Small molecules in biceps femoris muscle of Hezuo pigs at room temperature, positive-mode LC-MS

Biceps femoris muscle was collected from 75-day-old Hezuo pigs, a cold-adapted local breed from Gansu, China, housed at about 23 °C as the control group of a cold-exposure study. Extracts were profiled by untargeted reverse-phase liquid chromatography–mass spectrometry in positive ion mode.

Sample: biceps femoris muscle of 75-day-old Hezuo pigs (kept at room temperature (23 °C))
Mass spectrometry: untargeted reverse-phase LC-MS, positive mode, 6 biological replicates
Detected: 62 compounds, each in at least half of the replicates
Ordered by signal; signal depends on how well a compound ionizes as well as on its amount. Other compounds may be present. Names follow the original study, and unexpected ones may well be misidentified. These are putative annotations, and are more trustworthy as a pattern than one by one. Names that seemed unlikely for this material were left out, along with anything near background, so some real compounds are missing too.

CAR 2:0
CAR 18:1
Nicotinamide
Hypoxanthine
N-Acetylhistidine
CAR 16:0
CAR 4:0
LPC 18:2
PC
IMP
LPC 16:0
Glutathione
Carnitine
Betaine
PC 18:1_20:4
Tyrosine
PC 18:0_18:1
5'-Methylthioadenosine
Carnosine
LPE 20:4
Pantothenic acid
CAR 6:0
LPE 18:2
PC 16:0_16:0
Pyroglutamic acid
LPE 18:1
PC 16:0_22:5
SM 18:1;O2/18:0
Glycerophosphocholine
Proline
Arginine
LPC 18:1
Leu-Leu
PC P-16:0_18:1
Thr-Leu
CAR 3:0
CAR 12:0
Lysine
Spermidine
CAR 5:0
LPC 16:1
Guanosine
2-Methylbutyrylcarnitine
AMP
Leu-Phe
Glutathione disulfide
Nicotinic acid
LPC 20:3
CAR 8:0
Gly-Ile
GMP
Glu-Leu
PE P-18:0_22:6
CAR 10:0
Ophthalmic acid
LPC
Thr-Phe
Sphingosine
Leu-Tyr
Asn-Leu
Asp-Trp
gamma-Glu-Phe

Acylcarnitines dominate, led by acetylcarnitine and long-chain species such as oleoyl- and palmitoylcarnitine. This reflects muscle's reliance on carnitine shuttling of fatty acids into mitochondria. Purine nucleotide breakdown products such as IMP and hypoxanthine, together with glutathione, are also prominent.